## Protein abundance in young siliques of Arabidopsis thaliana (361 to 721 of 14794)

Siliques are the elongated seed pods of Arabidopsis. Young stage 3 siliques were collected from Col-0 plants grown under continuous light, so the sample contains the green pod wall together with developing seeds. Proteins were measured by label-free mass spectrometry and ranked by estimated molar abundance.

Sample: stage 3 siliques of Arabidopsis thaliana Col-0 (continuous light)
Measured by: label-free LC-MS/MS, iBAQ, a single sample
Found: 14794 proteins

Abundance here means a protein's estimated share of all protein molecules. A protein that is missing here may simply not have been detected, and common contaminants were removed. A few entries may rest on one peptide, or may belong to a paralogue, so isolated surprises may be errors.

Symbol	Accession	Name	Share (%)
RPL12C	P36212	Large ribosomal subunit protein bL12cx	0.053
LOX2	P38418	Lipoxygenase 2, chloroplastic	0.053
RANBP1A	Q9LMK7	Ran-binding protein 1 homolog a	0.053
ALDH11A3	Q1WIQ6	NADP-dependent glyceraldehyde-3-phosphate dehydrogenase	0.053
At5g20950	AT5G20950	Beta-D-glucan exohydrolase-like protein	0.052
CP12-1	O22914	Calvin cycle protein CP12-1, chloroplastic	0.052
At2g21160	P45434	Translocon-associated protein subunit alpha	0.052
RBCS-1B	P10796	Ribulose bisphosphate carboxylase small subunit 1B, chloroplastic	0.052
RPL24	P92959	Large ribosomal subunit protein uL24c	0.052
PBF1	P42742	Proteasome subunit beta type-1	0.052
LTL1	Q9M8Y5	GDSL esterase/lipase LTL1	0.052
At4g31340	AT4G31340	Uncharacterized protein At4g31340	0.052
RPL1	Q9LY66	Large ribosomal subunit protein uL1c	0.052
LTPG6	F4I082	Non-specific lipid transfer protein GPI-anchored 6	0.051
CAT2	P25819	Catalase-2	0.051
OMT1	Q9FK25	Flavone 3'-O-methyltransferase 1	0.051
HSP90-5	Q9SIF2	Heat shock protein 90-5, chloroplastic	0.051
LHCB3	Q9S7M0	Chlorophyll a-b binding protein 3, chloroplastic	0.051
PSAE1	Q9S831	Photosystem I reaction center subunit IV A, chloroplastic	0.051
RPL35B	O80626	Large ribosomal subunit protein uL29y	0.051
RPL37C	Q8LEM8	Large ribosomal subunit protein eL37x	0.051
CSD3	Q9FK60	Superoxide dismutase [Cu-Zn] 3	0.051
HSP70-14	Q9S7C0	Heat shock 70 kDa protein 14	0.051
RPL34B	Q9FE65	Large ribosomal subunit protein eL34y	0.051
RPT1A	Q9SSB5	26S proteasome regulatory subunit 7 homolog A	0.051
RPS20	Q9ASV6	Small ribosomal subunit protein bS20c	0.051
PLAT1	O65660	PLAT domain-containing protein 1	0.05
FLA7	Q9SJ81	Fasciclin-like arabinogalactan protein 7	0.05
RPL6	O23049	Large ribosomal subunit protein uL6c	0.05
CSP41B	Q9SA52	Chloroplast stem-loop binding protein of 41 kDa b, chloroplastic	0.05
SBT1.8	Q9ZUF6	Subtilisin-like protease SBT1.8	0.05
RACK1C	Q9LV28	Small ribosomal subunit protein RACK1x	0.05
CP29B	Q9ZUU4	RNA-binding protein CP29B, chloroplastic	0.05
SAM1	P23686	S-adenosylmethionine synthase 1	0.05
RPS2B	Q93VB8	Small ribosomal subunit protein uS5y/uS5u/uS5v	0.05
RPL31	Q9FWS4	Large ribosomal subunit protein bL31c	0.05
UGP1	P57751	UTP--glucose-1-phosphate uridylyltransferase 1	0.05
At5g13850	Q6ICZ8	Nascent polypeptide-associated complex subunit alpha-like protein 3	0.049
AOC4	Q93ZC5	Allene oxide cyclase 4, chloroplastic	0.049
CYTB5-D	Q9ZWT2	Cytochrome B5 isoform D	0.049
RPL27C	P51419	Large ribosomal subunit protein eL27x	0.049
CBSX3	Q9LEV3	CBS domain-containing protein CBSX3, mitochondrial	0.049
APX3	Q42564	L-ascorbate peroxidase 3	0.049
RPL3A	Q9SKX4	Large ribosomal subunit protein uL3c	0.049
At3g48140	AT3G48140	(thale cress) hypothetical protein	0.049
UXS3	Q9FIE8	UDP-glucuronic acid decarboxylase 3	0.048
KAS1	P52410	3-oxoacyl-[acyl-carrier-protein] synthase I, chloroplastic	0.048
PSRP2	Q8VYM4	Small ribosomal subunit protein cS22	0.048
ENODL14	Q9SK27	Early nodulin-like protein 14	0.048
AT5G08060	AT5G08060		0.048
TUBA3	AT5G19780		0.048
PAD1	P30186	Proteasome subunit alpha type-7-A	0.048
FER3	Q9LYN2	Ferritin-3, chloroplastic	0.048
At1g54690	Q9S9K7	Probable histone H2AXb	0.047
JAL23	O80948	Jacalin-related lectin 23	0.047
DIR20	Q9C891	Dirigent protein 20	0.047
RPN11	Q9LT08	26S proteasome non-ATPase regulatory subunit 14 homolog	0.047
At5g02240	Q94EG6	Uncharacterized protein At5g02240	0.047
ACO3	Q9SIB9	Aconitate hydratase 3, mitochondrial	0.047
RPS17	P16180	Small ribosomal subunit protein uS17c	0.047
PDIL1-2	Q9SRG3	Protein disulfide isomerase-like 1-2	0.047
CCT7	Q9SF16	T-complex protein 1 subunit eta	0.047
PKP2	Q9FLW9	Plastidial pyruvate kinase 2	0.046
At2g45640	O64644	Histone deacetylase complex subunit SAP18	0.046
UMK3	O04905	UMP-CMP kinase 3	0.046
GSTF9	O80852	Glutathione S-transferase F9	0.046
PSAT1	Q96255	Phosphoserine aminotransferase 1, chloroplastic	0.046
ERD14	P42763	Dehydrin ERD14	0.046
PGLP1A	AT5G36790		0.046
PRXIIE	Q949U7	Peroxiredoxin-2E, chloroplastic	0.046
RPL9	P25864	Large ribosomal subunit protein bL9c	0.046
CHI3	Q8VZW3	Probable chalcone--flavanone isomerase 3	0.046
TUBB4	P24636	Tubulin beta-4 chain	0.046
At1g04170	AT1G04170	protein-synthesizing GTPase	0.046
PPA6	Q9LXC9	Soluble inorganic pyrophosphatase 6, chloroplastic	0.045
PDIL1-4	Q9FF55	Protein disulfide isomerase-like 1-4	0.045
HTH	Q9S746	Protein HOTHEAD	0.045
PGD2	Q9FWA3	6-phosphogluconate dehydrogenase, decarboxylating 2	0.045
PAE1	O81149	Proteasome subunit alpha type-5-A	0.045
DAP	Q93ZN9	LL-diaminopimelate aminotransferase, chloroplastic	0.045
TRXM2	Q9SEU8	Thioredoxin M2, chloroplastic	0.045
At5g45670	Q9FK75	GDSL esterase/lipase At5g45670	0.044
RHM1	Q9SYM5	Trifunctional UDP-glucose 4,6-dehydratase/UDP-4-keto-6-deoxy-D-glucose 3,5-epimerase/UDP-4-keto-L-rhamnose-reductase RHM1	0.044
At5g58330	Q8H1E2	Malate dehydrogenase [NADP], chloroplastic	0.044
At3g17020	AT3G17020	AT3g17020/K14A17_14	0.044
At4g22670	Q93YR3	FAM10 family protein At4g22670	0.044
CCT3	Q84WV1	T-complex protein 1 subunit gamma	0.044
CLC2	O04209	Clathrin light chain 2	0.044
ASP5	P46248	Aspartate aminotransferase, chloroplastic	0.044
FBA3	Q9ZU52	Fructose-bisphosphate aldolase 3, chloroplastic	0.044
At1g09640	O04487	Probable elongation factor 1-gamma 1	0.044
GDI1	Q96254	Guanosine nucleotide diphosphate dissociation inhibitor 1	0.044
BGLU23	Q9SR37	Beta-glucosidase 23	0.044
FKBP15-1	Q38935	Peptidyl-prolyl cis-trans isomerase FKBP15-1	0.044
UGT78D1	Q9S9P6	Flavonol-3-O-rhamnosyltransferase	0.044
At5g22880	Q9FFC0	Histone H2B.10	0.044
NIT1	P32961	Nitrilase 1	0.044
PBD2	O24633	Proteasome subunit beta type-2-B	0.044
RPS15D	Q9FY64	Small ribosomal subunit protein uS19x	0.044
LACS1	O22898	Long chain acyl-CoA synthetase 1	0.044
RD21A	P43297	Cysteine proteinase RD21A	0.043
RPL36AA	O23290	Large ribosomal subunit protein eL42z/eL42y	0.043
GRF7	Q96300	14-3-3-like protein GF14 nu	0.043
PER12	Q96520	Peroxidase 12	0.043
ALDH3F1	Q70E96	Aldehyde dehydrogenase family 3 member F1	0.043
RIDA	Q94JQ4	Reactive Intermediate Deaminase A, chloroplastic	0.043
PETs	Q9SZD6	Polyprotein of EF-Ts, chloroplastic	0.043
FKBP62	Q38931	Peptidyl-prolyl cis-trans isomerase FKBP62	0.043
At2g27330	AT2G27330	At2g27330	0.043
CCT2	Q940P8	T-complex protein 1 subunit beta	0.043
CML13	Q94AZ4	Probable calcium-binding protein CML13	0.043
VHA-C	Q9SDS7	V-type proton ATPase subunit C	0.043
PAG1	O23715	Proteasome subunit alpha type-3	0.042
At1g13930	Q9XI93	Nodulin-related protein 2	0.042
At4g31480	Q9SV21	Coatomer subunit beta-1	0.042
PAC1	O81148	Proteasome subunit alpha type-4-A	0.042
YMF19	P93303	ATP synthase protein YMF19	0.042
AED3	O04496	Aspartyl protease AED3	0.042
AT5G14030	AT5G14030		0.042
At4g18970	Q93YW8	GDSL esterase/lipase At4g18970	0.042
PPA2	P21216	Soluble inorganic pyrophosphatase 2	0.042
SPR1	Q9SJW3	Protein SPIRAL1	0.042
AT3G44100	AT3G44100		0.041
MBP1	Q9SAV0	Myrosinase-binding protein 1	0.041
RPS20B	Q9STY6	Small ribosomal subunit protein uS10y	0.041
PAF1	P34066	Proteasome subunit alpha type-1-A	0.041
BCA2	P42737	Beta carbonic anhydrase 2, chloroplastic	0.041
PDH-E1 ALPHA	O24457	Pyruvate dehydrogenase E1 component subunit alpha-3, chloroplastic	0.041
PBG1	Q7DLR9	Proteasome subunit beta type-4	0.041
At4g21620	AT4G21620	(thale cress) hypothetical protein	0.041
TIF3F1	O04202	Eukaryotic translation initiation factor 3 subunit F	0.041
CP29A	Q43349	29 kDa ribonucleoprotein, chloroplastic	0.041
At4g28440	O49453	Uncharacterized protein At4g28440	0.041
HIRD11	Q9SLJ2	Dehydrin HIRD11	0.041
At1g54020	Q9C5N8	GDSL esterase/lipase At1g54020	0.041
NOP56	AT1G56110		0.04
At1g10590	AT1G10590	At1g10590/F20B24_1	0.04
At5g19440	AT5G19440	NAD-dependent epimerase/dehydratase domain-containing protein	0.04
HDT3	Q9LZR5	Histone deacetylase HDT3	0.04
ATPC	Q96250	ATP synthase subunit gamma, mitochondrial	0.04
NTR2	Q39242	Thioredoxin reductase 2	0.04
At3g47520	Q9SN86	Malate dehydrogenase, chloroplastic	0.04
GDI2	O24653	Guanosine nucleotide diphosphate dissociation inhibitor 2	0.04
At5g08530	Q9FNN5	NADH dehydrogenase [ubiquinone] flavoprotein 1, mitochondrial	0.04
At3g15360	Q9SEU6	Thioredoxin M4, chloroplastic	0.04
ACCT2	Q8S4Y1	Acetyl-CoA acetyltransferase 2	0.04
ATPC1	Q01908	ATP synthase gamma chain 1, chloroplastic	0.04
At2g10940	AT2G10940	At2g10940/F15K19.1	0.04
RPS7B	Q9M885	Small ribosomal subunit protein eS7y	0.04
LRX4	Q9LHF1	Leucine-rich repeat extensin-like protein 4	0.04
RPS3AA	Q9CAV0	Small ribosomal subunit protein eS1z	0.04
RBP45C	Q93W34	Polyadenylate-binding protein RBP45C	0.04
APG	Q9LU14	GDSL esterase/lipase APG	0.04
CCT6B	Q8L7N0	T-complex protein 1 subunit zeta 2	0.04
ACO2	Q41931	1-aminocyclopropane-1-carboxylate oxidase 2	0.04
NRP1	Q9CA59	NAP1-related protein 1	0.039
NAP1;2	Q9ZUP3	Nucleosome assembly protein 1;2	0.039
RPS1	Q93VC7	Small ribosomal subunit protein bS1c	0.039
rpl14	P56792	Large ribosomal subunit protein uL14c	0.039
ACBP6	P57752	Acyl-CoA-binding domain-containing protein 6	0.039
RPL4A	Q9SF40	Large ribosomal subunit protein uL4z	0.039
PDX13	Q8L940	Pyridoxal 5'-phosphate synthase subunit PDX1.3	0.039
CHLI2	Q5XF33	Magnesium-chelatase subunit ChlI-2, chloroplastic	0.039
MP3	Q9SK39	Probable steroid-binding protein 3	0.039
PORC	O48741	Protochlorophyllide reductase C, chloroplastic	0.038
At3g11710	Q9ZPI1	Lysine--tRNA ligase, cytoplasmic	0.038
APF2	Q9LNJ3	Aspartyl protease family protein 2	0.038
RPT4A	Q9SEI3	26S proteasome regulatory subunit 10B homolog A	0.038
GRXC4	Q8LFQ6	Glutaredoxin-C4	0.038
MSBP1	Q9XFM6	Membrane steroid-binding protein 1	0.038
LHB1B2	AT2G34420		0.038
RBP45B	Q9SAB3	Polyadenylate-binding protein RBP45B	0.038
RTNLB2	Q9SUT9	Reticulon-like protein B2	0.038
At1g23190	O49299	Probable phosphoglucomutase, cytoplasmic 1	0.038
petD	P56774	Cytochrome b6-f complex subunit 4	0.038
HSP70-2	P22954	Heat shock 70 kDa protein 2	0.038
ATTI3	O22867	Defensin-like protein 194	0.038
OST48	Q944K2	Dolichyl-diphosphooligosaccharide--protein glycosyltransferase 48 kDa subunit	0.038
TMN9	Q9C5N2	Transmembrane 9 superfamily member 9	0.038
At2g27730	Q9ZUX4	Uncharacterized protein At2g27730, mitochondrial	0.038
LPD1	Q9M5K3	Dihydrolipoyl dehydrogenase 1, mitochondrial	0.038
PSAH1	Q9SUI7	Photosystem I reaction center subunit VI-1, chloroplastic	0.038
rps11	P56802	Small ribosomal subunit protein uS11c	0.038
DJ1A	Q9FPF0	Protein DJ-1 homolog A	0.038
ENODL19	Q9STZ8	Early nodulin-like protein 19	0.038
CCT8	Q94K05	T-complex protein 1 subunit theta	0.038
FOLD2	Q9LHH7	Bifunctional protein FolD 2	0.038
ECR	Q9M2U2	Very-long-chain enoyl-CoA reductase	0.038
SR34	O22315	Serine/arginine-rich-splicing factor SR34	0.037
SMT2	Q39227	24-methylenesterol C-methyltransferase 2	0.037
E1 ALPHA	P52901	Pyruvate dehydrogenase E1 component subunit alpha-1, mitochondrial	0.037
At1g57777	AT1G57777	ECA1 gametogenesis family protein (DUF784)	0.037
PATL4	Q94C59	Patellin-4	0.037
GDPDL5	F4JEQ1	Glycerophosphodiester phosphodiesterase GDPDL5	0.037
SBT1.7	O65351	Subtilisin-like protease SBT1.7	0.037
At3g22845	Q9LIL4	Transmembrane emp24 domain-containing protein p24beta3	0.037
RPT3	Q9SEI4	26S proteasome regulatory subunit 6B homolog	0.037
At5g05010	Q93Y22	Coatomer subunit delta	0.037
RPL4	O50061	Large ribosomal subunit protein uL4c	0.037
RPE	Q9SAU2	Ribulose-5-phosphate-3-epimerase, chloroplastic	0.037
ATTI6	O22869	Defensin-like protein 197	0.037
PGDH1	O49485	D-3-phosphoglycerate dehydrogenase 1, chloroplastic	0.037
PP2A4	P48578	Serine/threonine-protein phosphatase PP2A-4 catalytic subunit	0.037
At3g62120	Q9M1R2	Proline--tRNA ligase, cytoplasmic	0.037
At4g02580	O22769	NADH dehydrogenase [ubiquinone] flavoprotein 2, mitochondrial	0.036
At5g28840	Q93VR3	GDP-mannose 3,5-epimerase	0.036
At1g29470	Q6NPR7	Probable methyltransferase PMT24	0.036
At2g04520	AT2G04520	Eukaryotic translation initiation factor 4C	0.036
RPS19C	Q9FNP8	Small ribosomal subunit protein eS19x	0.036
KAB1	O23016	Probable voltage-gated potassium channel subunit beta	0.036
RPL5	O04603	Large ribosomal subunit protein uL5c	0.036
GAD2	Q42472	Glutamate decarboxylase 2	0.036
CCT4	Q9LV21	T-complex protein 1 subunit delta	0.036
MOD1	Q9SLA8	Enoyl-[acyl-carrier-protein] reductase [NADH], chloroplastic	0.036
RPL15	P25873	Large ribosomal subunit protein uL15c	0.036
AXS2	Q9SGE0	UDP-D-apiose/UDP-D-xylose synthase 2	0.036
ADF3	Q9ZSK4	Actin-depolymerizing factor 3	0.036
FER1	Q39101	Ferritin-1, chloroplastic	0.036
KCR1	Q8L9C4	Very-long-chain 3-oxoacyl-CoA reductase 1	0.036
LHCB4.1	Q07473	Chlorophyll a-b binding protein CP29.1, chloroplastic	0.036
At3g20670	Q9LHQ5	Probable histone H2A.2	0.036
GPX2	O04922	Probable glutathione peroxidase 2	0.036
RHM2	Q9LPG6	Trifunctional UDP-glucose 4,6-dehydratase/UDP-4-keto-6-deoxy-D-glucose 3,5-epimerase/UDP-4-keto-L-rhamnose-reductase RHM2	0.035
PORB	P21218	Protochlorophyllide reductase B, chloroplastic	0.035
FER4	Q9S756	Ferritin-4, chloroplastic	0.035
PRXIIF	Q9M7T0	Peroxiredoxin-2F, mitochondrial	0.035
CCT5	O04450	T-complex protein 1 subunit epsilon	0.035
FLS1	Q96330	Flavonol synthase/flavanone 3-hydroxylase	0.035
RPL19C	P49693	Large ribosomal subunit protein eL19y	0.035
PGDH2	O04130	D-3-phosphoglycerate dehydrogenase 2, chloroplastic	0.035
FTSH2	O80860	ATP-dependent zinc metalloprotease FTSH 2, chloroplastic	0.035
CCT1	P28769	T-complex protein 1 subunit alpha	0.035
RPL5B	P49227	Large ribosomal subunit protein uL18y	0.035
BTR1	Q9LZ82	Protein BTR1	0.035
IDH1	Q8LFC0	Isocitrate dehydrogenase [NAD] regulatory subunit 1, mitochondrial	0.035
TS1	Q9S7B5	Threonine synthase 1, chloroplastic	0.035
SDF2	Q93ZE8	Stromal cell-derived factor 2-like protein	0.035
CYP19-3	Q38867	Peptidyl-prolyl cis-trans isomerase CYP19-3	0.035
UEV1C	Q9SJ44	Ubiquitin-conjugating enzyme E2 variant 1C	0.035
AAC2	P40941	ADP,ATP carrier protein 2, mitochondrial	0.035
LRX3	Q9T0K5	Leucine-rich repeat extensin-like protein 3	0.035
THFS	Q9SPK5	Formate--tetrahydrofolate ligase	0.035
RPN2	Q93Z16	Dolichyl-diphosphooligosaccharide--protein glycosyltransferase subunit 2	0.035
SFGH	Q8LAS8	S-formylglutathione hydrolase	0.034
At1g24360	P33207	3-oxoacyl-[acyl-carrier-protein] reductase, chloroplastic	0.034
GLYR1	Q9LSV0	Glyoxylate/succinic semialdehyde reductase 1	0.034
TIL	Q9FGT8	Temperature-induced lipocalin-1	0.034
PIP1.4	Q39196	Probable aquaporin PIP1-4	0.034
NTF2B	Q9C7F5	Nuclear transport factor 2B	0.034
PBC1	Q9XI05	Proteasome subunit beta type-3-A	0.034
ASP1	P46643	Aspartate aminotransferase, mitochondrial	0.034
RPL13	Q9SYL9	Large ribosomal subunit protein uL13c	0.034
CBR2	P83291	NADH-cytochrome b5 reductase-like protein	0.034
TIF3K1	Q9SZA3	Eukaryotic translation initiation factor 3 subunit K	0.034
CAS	Q9FN48	Calcium sensing receptor, chloroplastic	0.034
PFP-BETA1	Q8W4M5	Pyrophosphate--fructose 6-phosphate 1-phosphotransferase subunit beta 1	0.034
RPN2A	O48844	26S proteasome non-ATPase regulatory subunit 1 homolog A	0.034
ARGAH2	Q9ZPF5	Arginase 2, chloroplastic/mitochondrial	0.033
APT3	Q9SUW2	Adenine phosphoribosyltransferase 3	0.033
XTH4	Q39099	Xyloglucan endotransglucosylase/hydrolase protein 4	0.033
PDH2	Q38799	Pyruvate dehydrogenase E1 component subunit beta-1, mitochondrial	0.033
SIR	Q9LZ66	Assimilatory sulfite reductase (ferredoxin), chloroplastic	0.033
RPS13	P42732	Small ribosomal subunit protein uS13c	0.033
UBC36	Q9FZ48	Ubiquitin-conjugating enzyme E2 36	0.033
At1g60710	Q93ZN2	Probable aldo-keto reductase 4	0.033
At5g14910	AT5G14910	AT5g14910/F2G14_30	0.033
RPL11	Q9MAP3	Large ribosomal subunit protein uL11c	0.033
At3g24170	P48641	Glutathione reductase, cytosolic	0.033
OASB	P47999	Cysteine synthase, chloroplastic/chromoplastic	0.033
PGM1	O04499	2,3-bisphosphoglycerate-independent phosphoglycerate mutase 1	0.033
OEP161	Q9ZV24	Outer envelope pore protein 16-1, chloroplastic	0.033
SBT3.14	Q9SVT4	Subtilisin-like protease SBT3.14	0.033
SDRA	Q9S9W2	Short-chain dehydrogenase/reductase SDRA	0.033
AT5G62350	AT5G62350		0.033
RPL34A	Q42351	Large ribosomal subunit protein eL34z	0.033
RPL29	Q9FJP3	Large ribosomal subunit protein uL29c	0.033
NOP5-2	Q9MAB3	Probable nucleolar protein 5-2	0.033
HSP70-3	O65719	Heat shock 70 kDa protein 3	0.033
ACO1	Q42560	Aconitate hydratase 1	0.032
At5g27470	Q39230	Serine--tRNA ligase, cytoplasmic	0.032
CFBP1	P25851	Fructose-1,6-bisphosphatase 1, chloroplastic	0.032
RGP1	Q9SRT9	UDP-arabinopyranose mutase 1	0.032
PKP1	Q9LIK0	Plastidial pyruvate kinase 1, chloroplastic	0.032
At5g08300	P68209	Succinate--CoA ligase [ADP-forming] subunit alpha-1, mitochondrial	0.032
RPL18B	P42791	Large ribosomal subunit protein eL18y	0.032
HEMC	Q43316	Porphobilinogen deaminase, chloroplastic	0.032
CHI1	P41088	Chalcone--flavanone isomerase 1	0.032
CEL1	Q9CAC1	Endoglucanase 8	0.032
CPX1	Q9LR75	Coproporphyrinogen-III oxidase 1, chloroplastic	0.032
LHCA4	P27521	Chlorophyll a-b binding protein 4, chloroplastic	0.032
At2g35605	AT2G35605	(thale cress) hypothetical protein	0.032
GLN1-1	Q56WN1	Glutamine synthetase cytosolic isozyme 1-1	0.032
CGR2	Q9M2Y6	Probable pectin methylesterase CGR2	0.032
At3g03100	Q9M9M9	Probable NADH dehydrogenase [ubiquinone] 1 alpha subcomplex subunit 12	0.032
RPL31B	Q9STR1	Large ribosomal subunit protein eL31y	0.032
GSTU19	Q9ZRW8	Glutathione S-transferase U19	0.032
PDIL2-3	O48773	Protein disulfide-isomerase 2-3	0.032
PHB3	O04331	Prohibitin-3, mitochondrial	0.032
MPA1	Q8H0S9	Puromycin-sensitive aminopeptidase	0.032
SDH1-1	O82663	Succinate dehydrogenase [ubiquinone] flavoprotein subunit 1, mitochondrial	0.032
IMPA1	Q96321	Importin subunit alpha-1	0.032
AKR2A	Q9SAR5	Ankyrin repeat domain-containing protein 2A	0.031
AGT1	Q56YA5	Serine--glyoxylate aminotransferase	0.031
HPR	Q9C9W5	Glycerate dehydrogenase HPR, peroxisomal	0.031
TMN12	F4JRE0	Transmembrane 9 superfamily member 12	0.031
LYSA2	Q94A94	Diaminopimelate decarboxylase 2, chloroplastic	0.031
At4g34450	Q0WW26	Coatomer subunit gamma	0.031
SYNC1	Q9SW96	Asparagine--tRNA ligase, cytoplasmic 1	0.031
At2g20360	Q9SK66	NADH dehydrogenase [ubiquinone] 1 alpha subcomplex subunit 9, mitochondrial	0.031
At3g17940	AT3G17940	Aldose 1-epimerase	0.031
FQR1	Q9LSQ5	NAD(P)H dehydrogenase (quinone) FQR1	0.031
SSU1	Q9ZW85	3-isopropylmalate dehydratase small subunit 1	0.031
CYC1-1	Q9LK29	Cytochrome c1 1, heme protein, mitochondrial	0.031
At1g15320	AT1G15320	Seed dormancy control protein	0.031
GLX2-2	O24496	Hydroxyacylglutathione hydrolase cytoplasmic	0.031
AT1G70770	AT1G70770		0.031
LTPG31	Q8VYI9	Non-specific lipid transfer protein GPI-anchored 31	0.031
SAR1A	O04834	Small COPII coat GTPase SAR1A	0.031
SUS1	P49040	Sucrose synthase 1	0.031
At1g75280	P52577	Isoflavone reductase homolog P3	0.031
BAG7	Q9LVA0	BAG family molecular chaperone regulator 7	0.031
SAHH2	Q9LK36	Adenosylhomocysteinase 2	0.031
AGO4	Q9ZVD5	Protein argonaute 4	0.031
HSP70-10	Q9LDZ0	Heat shock 70 kDa protein 10, mitochondrial	0.03
CAC3	Q9LD43	Acetyl-coenzyme A carboxylase carboxyl transferase subunit alpha, chloroplastic	0.03
CAC2	O04983	Biotin carboxylase, chloroplastic	0.03
RPS12C	Q9SKZ3	Small ribosomal subunit protein eS12y	0.03
RPN1A	Q9SIV2	26S proteasome non-ATPase regulatory subunit 2 homolog A	0.03
ASP2	P46645	Aspartate aminotransferase, cytoplasmic isozyme 1	0.03
PATL1	Q56WK6	Patellin-1	0.03
RPN6	Q9LP45	26S proteasome non-ATPase regulatory subunit 11 homolog	0.03
TIF3A1	Q9LD55	Eukaryotic translation initiation factor 3 subunit A	0.03
AT3G61820	AT3G61820		0.03
At2g40660	AT2G40660	Nucleic acid-binding, OB-fold-like protein	0.03
HSP70-9	Q8GUM2	Heat shock 70 kDa protein 9, mitochondrial	0.03
TOC75-3	Q9STE8	Protein TOC75-3, chloroplastic	0.03
NAP1;1	Q9SZI2	Nucleosome assembly protein 1;1	0.03
FT	Q9SXZ2	Protein FLOWERING LOCUS T	0.03
At3g14040	AT3G14040	AT3G14040 protein	0.03
KTI2	Q9C7S6	Kunitz trypsin inhibitor 2	0.03
POP2	Q94CE5	Gamma-aminobutyrate transaminase POP2, mitochondrial	0.03
RPT2A	Q9SZD4	26S proteasome regulatory subunit 4 homolog A	0.03
FLA10	Q9LZX4	Fasciclin-like arabinogalactan protein 10	0.03
At5g33370	Q8LB81	GDSL esterase/lipase At5g33370	0.03
At5g24165	AT5G24165	(thale cress) hypothetical protein	0.03
RPS16-1	O65686	Small ribosomal subunit protein bS16cy	0.03
UBA1	P93028	Ubiquitin-activating enzyme E1 1	0.03
ADF2	Q39251	Actin-depolymerizing factor 2	0.03
TSN1	Q8VZG7	Ribonuclease TUDOR 1	0.03
At4g24130	AT4G24130	(thale cress) hypothetical protein	0.03
TUBB7	P29515	Tubulin beta-7 chain	0.03
GSTL3	Q9LZ06	Glutathione S-transferase L3	0.03
LTA2	Q9SQI8	Dihydrolipoyllysine-residue acetyltransferase component 4 of pyruvate dehydrogenase complex, chloroplastic	0.03
ALY2	Q8L719	THO complex subunit 4B	0.03
EIF4A3	Q94A52	Eukaryotic initiation factor 4A-III homolog	0.03
EMB1467	Q9FGI6	NADH dehydrogenase [ubiquinone] iron-sulfur protein 1, mitochondrial	0.029
rps7-A	P61841	Small ribosomal subunit protein uS7cz/uS7cy	0.029
At2g37660	O80934	Uncharacterized protein At2g37660, chloroplastic	0.029
TIF3E1	Q9C5Z3	Eukaryotic translation initiation factor 3 subunit E	0.029
LYM1	Q93ZH0	LysM domain-containing GPI-anchored protein 1	0.029
PBE1	O23717	Proteasome subunit beta type-5-A	0.029